**Cecal content metabolome of male mice given DSS after vehicle gavage (HILIC negative mode)**

Mice pretreated for a week with daily vehicle gavage then drank 2.5% dextran sulfate sodium (DSS) for six days, a standard way to cause acute colitis by injuring the colonic lining. At the end of DSS exposure their cecal contents were frozen and analysed by untargeted hydrophilic-interaction LC-MS in negative ion mode.

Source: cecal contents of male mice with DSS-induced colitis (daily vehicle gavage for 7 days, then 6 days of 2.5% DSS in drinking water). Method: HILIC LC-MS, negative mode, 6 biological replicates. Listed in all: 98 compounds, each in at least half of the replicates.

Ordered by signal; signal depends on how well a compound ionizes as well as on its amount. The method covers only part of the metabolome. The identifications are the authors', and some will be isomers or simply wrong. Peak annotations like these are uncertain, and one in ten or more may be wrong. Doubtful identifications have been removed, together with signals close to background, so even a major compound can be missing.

• Cholesterol sulfate
• Palmitic acid
• Linoleic acid
• Hypoxanthine
• Arachidonic acid
• Uracil
• Inosine
• Myristic acid
• 2'-Deoxyinosine
• Thymidine
• FA 20:2
• 3-Methyl-2-oxobutanoic acid
• Succinic acid
• Docosahexaenoic acid
• LPE 18:0
• N-Acetylglutamic acid
• Taurocholic acid
• gamma-Linolenic acid
• Deoxyuridine
• Pantetheine
• Taurohyodeoxycholic acid
• 7-Ketodeoxycholic acid
• Nicotinic acid
• LPE 18:1
• Glutamic acid
• N-Acetylaspartic acid
• Adrenic acid
• Taurine
• Taurodeoxycholic acid
• Propionic acid
• 3-(3-Hydroxyphenyl)propanoic acid
• 9,10-DiHOME
• 5-Methyluridine
• 2-Hydroxyisocaproic acid
• N-Acetylneuraminic acid
• Ala-Val
• N-Acetylserine
• 2-Hydroxy-3-methylbutyric acid
• Adenine
• Glyceric acid
• Proline
• Lauric acid
• Pyruvic acid
• Cytidine
• p-Cresol sulfate
• 2-Oxoglutaric acid
• 3-Hydroxy-3-methylglutaric acid
• Methionine
• Tryptophan
• Pseudouridine
• PE 16:0_18:2
• Phenyllactic acid
• Maltose
• Xanthosine
• Deoxyguanosine
• Fucose
• Galactose
• Glucose
• Azelaic acid
• Citrulline
• Kynurenic acid
• 4-Hydroxybenzoic acid
• Malic acid
• Leu-Ala
• Urocanic acid
• Guanine
• Indolelactic acid
• Threonine
• Ursodeoxycholic acid
• Galacturonic acid
• N-Acetylmuramic acid
• Indole-3-propionic acid
• Capric acid
• Phe-Pro
• Hydroxyphenyllactic acid
• Deoxycytidine
• Xylose
• Glu-Thr
• N-Acetylleucine
• Raffinose
• Orotic acid
• Diaminopimelic acid
• Sebacic acid
• Val-Ala
• Maltotetraose
• Allantoin
• N6-Acetyllysine
• Pro-Hyp
• N-Acetylalanine
• N-Acetylglutamine
• Methylsuccinic acid
• Suberic acid
• N-Acetylvaline
• Glu-Glu
• Acetylglycine
• Arabitol
• Maltopentaose
• Citramalic acid

Signals are dominated by cholesterol sulfate and free fatty acids, with nucleobases and nucleosides such as hypoxanthine, uracil and inosine also prominent. Bile acids including taurocholic, taurodeoxycholic and 7-ketodeoxycholic acid appear alongside dietary sugars such as maltose, maltotetraose and raffinose. Ordering reflects signal intensity, which varies with ionization efficiency as well as with amount.